**Ala-Ile**

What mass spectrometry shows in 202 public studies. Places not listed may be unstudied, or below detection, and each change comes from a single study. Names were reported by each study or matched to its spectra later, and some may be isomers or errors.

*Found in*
feces (Mus musculus) | 21 studies
feces (Homo sapiens) | 14 studies
liver (Mus musculus) | 10 studies
colon contents (Mus musculus) | 8 studies
blood serum (Homo sapiens) | 6 studies
cecal contents (Mus musculus) | 6 studies
rumen fluid (Bos taurus) | 5 studies
saliva (Homo sapiens) | 4 studies
blood serum (Rattus norvegicus) | 4 studies
feces (Rattus norvegicus) | 3 studies
leaf (Arabidopsis thaliana) | 2 studies
cultured cells (Bacillus siamensis) | 2 studies
feces (Bos taurus) | 2 studies
cecal contents (Gallus gallus) | 2 studies
root (Glycine max) | 2 studies
cultured cells (Helicobacter pylori) | 2 studies
blood plasma (Homo sapiens) | 2 studies
cultured cells (Klebsiella pneumoniae) | 2 studies
colon (Mus musculus) | 2 studies
cecal contents (Rattus norvegicus) | 2 studies
intestinal contents (Acrossocheilus fasciatus) | 1 study
skin (Ahaetulla prasina) | 1 study
cultured cells (Alexandrium pacificum) | 1 study
jejunal contents (Anas platyrhynchos) | 1 study
feces (Andrias davidianus) | 1 study
whole body (Anopheles coluzzii with Plasmodium falciparum) | 1 study
hindgut (Apis mellifera) | 1 study
abdomen (Apis mellifera) | 1 study
leaf (Arabidopsis thaliana with Botrytis cinerea) | 1 study
leaf (Arabidopsis thaliana with Pseudomonas syringae) | 1 study
mycelium (Aspergillus fumigatus) | 1 study
fruiting body (Auricularia heimuer) | 1 study
brain (Bombus terrestris) | 1 study
whole organism (Bombyx mori) | 1 study
whole larva (Bombyx mori) | 1 study
liver (Bos grunniens) | 1 study
rectal contents (Bos taurus) | 1 study
blood serum (Bos taurus) | 1 study
ovary (Canis lupus familiaris) | 1 study
skeletal muscle (Capra hircus) | 1 study
rectal contents (Capra hircus) | 1 study
rumen fluid (Capra hircus) | 1 study
ovary (Capra hircus) | 1 study
uterus (Capra hircus) | 1 study
seed (Chenopodium album) | 1 study
seed (Chenopodium quinoa) | 1 study
leaf (Chimonobambusa quadrangularis) | 1 study
cultured cells (Chlorella sp.) | 1 study
pistil (Clematis) | 1 study
intestine (Ctenopharyngodon idella) | 1 study
hindgut (Cyprinus carpio) | 1 study
hindgut (Cyprinus carpio with Aeromonas hydrophila) | 1 study
mycelium (Cytospora chrysosperma) | 1 study
gut (Eisenia fetida) | 1 study
liver (Eleutheronema tetradactylum) | 1 study
intestine (Eleutheronema tetradactylum) | 1 study
cultured cells (Escherichia coli) | 1 study
mycelium (Fusarium oxysporum) | 1 study
blood plasma (Gallus gallus) | 1 study
jejunal contents (Gallus gallus) | 1 study
subcutaneous adipose tissue (Gallus gallus domesticus) | 1 study
tuber (Gastrodia elata with Heyndrickxia coagulans) | 1 study
leaf (Glycine max) | 1 study
seed (Glycine max) | 1 study
stem (Glycine max) | 1 study
cultured cells (Hannaella zeae) | 1 study
liver (Homo sapiens) | 1 study
HONE-1 cells (Homo sapiens) | 1 study
colorectal tumor (Homo sapiens) | 1 study
bronchoalveolar lavage fluid (Homo sapiens) | 1 study
HEK293 cells (Homo sapiens) | 1 study
diabetic foot ulcer (Homo sapiens with Staphylococcus aureus) | 1 study
colon (Homo sapiens) | 1 study
skin fibroblasts (Homo sapiens) | 1 study
AGS cells (Homo sapiens with Helicobacter pylori) | 1 study
AGS cells (Homo sapiens with Helicobacter pylori with Latilactobacillus sakei) | 1 study
AGS cells (Homo sapiens) | 1 study
uterine fluid (Homo sapiens) | 1 study
H9 embryonic stem cells (Homo sapiens) | 1 study
leaf (Kandelia obovata) | 1 study
hepatopancreas (Macrobrachium rosenbergii) | 1 study
flower bud (Malus domestica) | 1 study
root (Medicago sativa) | 1 study
intestinal contents (Micropterus salmoides) | 1 study
chondrocytes (Mus musculus) | 1 study
duodenal contents (Mus musculus) | 1 study
jejunal contents (Mus musculus) | 1 study
ileal contents (Mus musculus) | 1 study
tumor-associated macrophages (Mus musculus) | 1 study
femur (Mus musculus) | 1 study
feces (Mus musculus with Rhizopus microsporus) | 1 study
jejunum (Mus musculus) | 1 study
medial prefrontal cortex (Mus musculus) | 1 study
feces (Mus musculus with Saccharomyces boulardii) | 1 study
intestinal contents (Mus musculus) | 1 study
gastrocnemius muscle (Mus musculus) | 1 study
colonic contents (Mus musculus) | 1 study
gut contents (Mus musculus) | 1 study
stomach (Mus musculus) | 1 study
cultured cells (Nostoc sp.) | 1 study
liver (Oncorhynchus mykiss) | 1 study
rumen fluid (Ovis aries) | 1 study
feces (Panthera tigris altaica) | 1 study
hemolymph (Plagiodera versicolora) | 1 study
leaf (Populus deltoides) | 1 study
phloem (Populus deltoides) | 1 study
cultured cells (Proteus mirabilis) | 1 study
liver (Rattus norvegicus) | 1 study
colon (Rattus norvegicus) | 1 study
intestinal contents (Rattus norvegicus) | 1 study
INS-1 cells (Rattus norvegicus) | 1 study
feces (Rhinolophus ferrumequinum) | 1 study
cultured cells (Saccharomyces cerevisiae) | 1 study
shoot (Secale cereale) | 1 study
liver (Silurus meridionalis) | 1 study
intestinal contents (Siniperca chuatsi) | 1 study
tuber (Solanum tuberosum) | 1 study
cultured cells (Staphylococcus aureus) | 1 study
cultured cells (Streptomyces coelicolor) | 1 study
blood plasma (Sus scrofa) | 1 study
feces (Sus scrofa) | 1 study
biceps femoris muscle (Sus scrofa) | 1 study
colon contents (Sus scrofa) | 1 study
longissimus dorsi muscle (Sus scrofa) | 1 study
blood serum (Sus scrofa) | 1 study
pupa (Telenomus remus) | 1 study
feces (Trachemys scripta elegans) | 1 study
fruiting body (Tremella fuciformis) | 1 study
cane (Vitis vinifera) | 1 study
compost (microbial community) | 1 study
compost (microbial community with Agaricus bisporus) | 1 study
fermented vegetable (microbial community with Brassica napus with Allium chrysanthum) | 1 study
stinky tofu brine (microbial community with Glycine max) | 1 study
hindgut (microbial community with Bombus terrestris) | 1 study

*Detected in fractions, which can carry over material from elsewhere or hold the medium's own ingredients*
cultured cells, culture medium (Akkermansia muciniphila) | 1 study
cell suspension culture, soluble fraction (Arabidopsis thaliana) | 1 study
cultured cells, extracellular vesicles (Bacillus subtilis) | 1 study
cultured cells, culture medium (Enterococcus faecium) | 1 study
cultured cells, outer membrane vesicles (Escherichia coli) | 1 study
Caco-2 cells, culture medium (Homo sapiens) | 1 study
cultured cells, culture medium (Lacticaseibacillus rhamnosus) | 1 study
cultured cells, outer membrane vesicles (Lactococcus lactis) | 1 study
cultured cells, culture medium (Myxococcus xanthus) | 1 study
cultured cells, culture medium (Pseudarthrobacter oxydans) | 1 study
cultured cells, culture medium (Saccharomyces cerevisiae) | 1 study
synthetic bacterial community culture, culture medium (microbial community) | 1 study
gut microbiome culture, culture medium (microbial community) | 1 study

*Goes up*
chronic kidney disease vs healthy [human serum]: 2.3x (n=9)
uric acid (6400 µmol/L, 48 h) vs MRS medium alone [conditioned MRS medium of Lacticaseibacillus rhamnosus M2b cultures]: 2.8x (n=6)
high-protein low-oil substitution line vs Suinong14 [roots of Glycine max plants at 85 days]: 1.8x (n=6)
30 days vs 0 days of fermentation [Changsha stinky tofu fermentation brine]: 1.7x (n=6)
45 days vs 0 days of fermentation [Changsha stinky tofu fermentation brine]: 8.4x (n=6)
60 days vs 0 days of fermentation [Changsha stinky tofu fermentation brine]: 5.4x (n=6)

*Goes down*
broth after Fusobacterium mortiferum growth vs uninoculated broth [brain heart infusion broth culture medium of Fusobacterium mortiferum ATCC 25557]: 2.3x (n=4)
fermentation day 5 vs day 0 [Huang Suan fermented vegetable made from young rapeseed pods and Allium chrysanthum]: 2.5x (n=3)
fermentation day 10 vs day 0 [Huang Suan fermented vegetable made from young rapeseed pods and Allium chrysanthum]: 2x (n=3)
heat stress (39 °C, 10 h/day, 7 days) vs normal temperature, both with saline gavage [liver of 8-week-old Kunming mice]: 3.3x (n=3)
sodium butyrate (5 g/L, 1 week) vs untreated, both Scgn knockout [medial prefrontal cortex of adult male C57BL/6J mice]: 5.3x (n=6)
2 months old vs newborn [ovaries of female Jining Gray goats]: 4.1x (n=5)
2 °C vs 26 °C for 4 h [pupae of the egg parasitoid Telenomus remus dissected from Spodoptera frugiperda host eggs]: 3x (n=6)

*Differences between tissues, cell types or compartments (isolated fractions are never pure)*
colonic vs duodenal contents, control mice [Mus musculus]: 5.4x lower (n=6)